**PC 16:1_22:6**

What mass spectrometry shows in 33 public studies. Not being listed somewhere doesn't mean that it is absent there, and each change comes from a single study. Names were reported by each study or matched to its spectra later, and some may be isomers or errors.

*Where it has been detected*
  liver (Mus musculus): 6 studies
  blood serum (Mus musculus): 5 studies
  blood plasma (Homo sapiens): 3 studies
  blood serum (Homo sapiens): 2 studies
  blood plasma (Mus musculus): 2 studies
  heart (Mus musculus): 2 studies
  blood (Homo sapiens): 1 study
  colorectal tumor (Homo sapiens): 1 study
  breast cancer xenograft (Homo sapiens with Mus musculus): 1 study
  hepatopancreas (Macrobrachium rosenbergii): 1 study
  gastrocnemius muscle (Mus musculus): 1 study
  skin wound (Mus musculus): 1 study
  colon (Mus musculus): 1 study
  C2C12 cells (Mus musculus): 1 study
  milk (Mus musculus): 1 study
  subcutaneous adipose tissue (Mus musculus): 1 study
  kidney (Mus musculus): 1 study
  brain (Mus musculus): 1 study
  retina (Mus musculus): 1 study
  hippocampus (Mus musculus): 1 study
  alveolar macrophages (Mus musculus): 1 study

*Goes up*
  biofilm-infected diabetic skin wound tissue of C57BL/6J mice | Rhein hydrogel vs vehicle | 2-fold (n=3)
  abdominal subcutaneous adipose tissue of C57BL/6J mice | beinaglutide vs vehicle (7 weeks), both on a high-fat diet | 6.2-fold (n=6)

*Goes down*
  liver of female mice fed a high-fat, high-fructose, cholesterol-rich diet | hepatocyte PGC-1α4 overexpression vs Alb-Cre control, females on MASLD diet | 4.2-fold (n=10)
  liver of male mice fed a high-fat, high-fructose, cholesterol-rich diet | hepatocyte PGC-1α4 overexpression vs Alb-Cre control, males on MASLD diet | 2.3-fold (n=11)
  abdominal subcutaneous adipose tissue of C57BL/6J mice | high-fat diet vs normal diet, both with vehicle | 5.4-fold (n=6)